Grandidentoside

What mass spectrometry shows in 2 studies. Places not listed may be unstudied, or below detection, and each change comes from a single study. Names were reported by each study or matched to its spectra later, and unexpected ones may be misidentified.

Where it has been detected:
- in vitro shoots (Populus nigra); 1 study
- phloem (Populus tremula); 1 study
- cambium (Populus tremula); 1 study

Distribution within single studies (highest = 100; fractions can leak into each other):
- Populus tremula: phloem 100, cambium 21, expanding xylem 3, mature xylem 1

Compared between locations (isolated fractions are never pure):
- expanding xylem vs cambium, in Populus tremula: 4.8× lower (n=5)